Polar metabolites in Escherichia coli clinical isolate MS14387 incubated in RPMI 1640

This clinical Escherichia coli isolate, MS14387, was grown overnight in LB broth and then transferred into RPMI 1640, a defined medium containing glucose, amino acids and vitamins, for a short incubation at 37 °C. Cells were rapidly chilled in cold PBS, washed and extracted with methanol–water by freeze–thaw. Metabolites were measured by negative-mode HILIC LC–MS and matched to authentic standards.

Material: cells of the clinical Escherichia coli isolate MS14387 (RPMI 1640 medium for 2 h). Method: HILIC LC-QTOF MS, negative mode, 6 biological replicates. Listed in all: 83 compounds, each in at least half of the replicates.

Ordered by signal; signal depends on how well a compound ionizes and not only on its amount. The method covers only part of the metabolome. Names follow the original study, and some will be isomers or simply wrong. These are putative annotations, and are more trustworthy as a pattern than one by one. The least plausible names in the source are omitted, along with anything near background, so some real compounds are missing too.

* Glutamic acid
* Succinic acid
* Malic acid
* 3-Phosphoglyceric acid
* Glutathione disulfide
* Pantothenic acid
* Xanthine
* Trehalose
* AMP
* Pyroglutamic acid
* NADH
* GABA
* Isoleucine
* UMP
* Fumaric acid
* Hypoxanthine
* Orotic acid
* Valine
* Phosphoenolpyruvic acid
* Glucose
* Tyrosine
* UDP-glucose
* UDP
* CMP
* Adenine
* Palmitic acid
* ADP
* Leucine
* Glucose 6-phosphate
* Adenosine
* N-Acetylglutamic acid
* Aspartic acid
* UDP-galactose
* Phenylalanine
* Glyceric acid
* GMP
* Uracil
* Alanine
* Glutathione
* cAMP
* Acetyl-CoA
* Arginine
* Uridine
* Glucose 1-phosphate
* Fructose
* Thymine
* UDP-N-acetylglucosamine
* 2-Oxoglutaric acid
* ATP
* Methionine
* Threonine
* Nicotinic acid
* dCMP
* Proline
* Thiamine pyrophosphate
* Citric acid
* Cytidine
* Vaccenic acid
* Coenzyme A
* Lauric acid
* NADPH
* dAMP
* Myristic acid
* Histidine
* Ribose
* 2-Isopropylmalic acid
* FAD
* Inosine
* Homoserine
* S-Adenosylhomocysteine
* 5'-Methylthioadenosine
* 4-Hydroxyphenylpyruvic acid
* Tryptophan
* Isocitric acid
* Glycerol
* beta-Alanine
* Dihydroxyacetone phosphate
* Guanine
* 3-Methyl-2-oxovaleric acid
* Glycerol 3-phosphate
* Guanosine
* 2-Methylcitric acid
* Deoxycytidine — detected in 4 of 6

Glutamic and succinic acids are the two strongest signals, followed by malic acid, 3-phosphoglyceric acid and glutathione disulfide. Trehalose ranks relatively high in this isolate. Orotic acid, an intermediate of de novo pyrimidine synthesis, is also detected.